## Metabolites in Saccharomyces cerevisiae on day 1 of stationary phase with analog-sensitive PKA inhibited

Yeast carrying analog-sensitive alleles of the PKA catalytic subunits were grown in synthetic medium into stationary phase, with or without a bulky ATP-analogue inhibitor that selectively blocks the engineered kinase, and sampled one day into stationary phase. PKA is the cAMP-dependent kinase that signals nutrient availability, and the study proposes that it keeps acting inside stress granules during starvation. Polar metabolites were extracted from whole cells collected on filters.

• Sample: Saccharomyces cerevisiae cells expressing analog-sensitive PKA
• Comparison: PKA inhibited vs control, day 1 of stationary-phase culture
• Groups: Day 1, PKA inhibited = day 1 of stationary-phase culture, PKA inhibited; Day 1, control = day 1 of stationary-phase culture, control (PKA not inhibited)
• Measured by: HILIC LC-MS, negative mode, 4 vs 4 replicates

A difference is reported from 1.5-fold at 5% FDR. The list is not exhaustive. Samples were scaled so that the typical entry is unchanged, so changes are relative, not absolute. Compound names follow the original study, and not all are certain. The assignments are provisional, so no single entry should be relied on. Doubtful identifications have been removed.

Of 61 compounds compared, none was higher and 1 lower in “Day 1, PKA inhibited” than in “Day 1, control”.

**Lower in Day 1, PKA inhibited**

| molecule | fold change | same direction in |
| --- | --- | --- |
| Asparagine | 5.1× | 4/4 |

Asparagine, which builds up strongly as control cultures enter stationary phase, accumulates much less when PKA is inhibited. This may reflect a slower metabolic transition into stationary phase rather than a direct effect on asparagine metabolism.